Title: Neck subcutaneous adipose tissue lipidome of wild-type Wuzhishan pigs

Subcutaneous fat from the neck was collected from adult female wild-type Wuzhishan minipigs after a 24-hour fast. They served as controls in work on pigs with knockouts of both apolipoprotein E and the LDL receptor. Lipids were profiled by C30 reversed-phase LC-MS in positive ion mode.

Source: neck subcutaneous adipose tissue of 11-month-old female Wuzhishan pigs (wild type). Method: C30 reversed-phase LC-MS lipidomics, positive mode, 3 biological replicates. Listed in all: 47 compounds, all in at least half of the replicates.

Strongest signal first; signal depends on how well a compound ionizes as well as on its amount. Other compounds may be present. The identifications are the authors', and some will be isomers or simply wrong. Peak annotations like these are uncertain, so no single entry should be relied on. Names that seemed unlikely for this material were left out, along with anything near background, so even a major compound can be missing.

TG 16:1_18:1_18:1; TG 18:2_18:2_18:2; TG 16:0_18:1_18:1; TG 18:1_18:2_18:2; TG 18:0_18:2_18:2; TG 16:1_16:1_18:1; TG 18:2_18:2_18:3; TG 16:1_16:1_18:0; PC 18:0_18:2; TG 17:1_18:1_18:1; TG 18:2_18:2_20:1; TG 16:0_16:1_16:1; TG 17:1_18:1_18:2; TG 17:0_18:1_18:1; TG 16:0_16:0_18:1; DG 18:1_18:2; DG 18:2_18:2; DG 16:0_18:0.
DG 16:0_16:0; PE P-18:0_20:4; SM 18:1;O2/20:0; SM 18:1;O2/18:0; DG 18:0_18:0; PI 18:0_20:4; GlcCer 18:1;O2/22:0; Sphinganine; Cer 18:1;O2/16:0; LPG 16:0; Cer 18:1;O2/22:0; TG 16:0_16:0_17:0; LPC 18:1; PC 14:0_18:2; PE P-18:0/22:4; Cer 18:1;O2/23:0; LPE 20:4; Palmitoylethanolamide.
PS 18:0_20:4; LPC 20:4; LPC 18:3; CAR 14:0; LPE 22:4; LPC 16:1; LPG 18:0; CAR 16:1; CAR 2:0; CAR 14:1; 2-Methylbutyrylcarnitine.

The most intense features are triacylglycerols, with trilinoleoyl-glycerol (TG 18:2_18:2_18:2) close behind TG 16:1_18:1_18:1. Linoleic acid in pig fat comes mainly from the diet. Odd-chain TGs carrying 17:0 or 17:1 are also detected at low levels.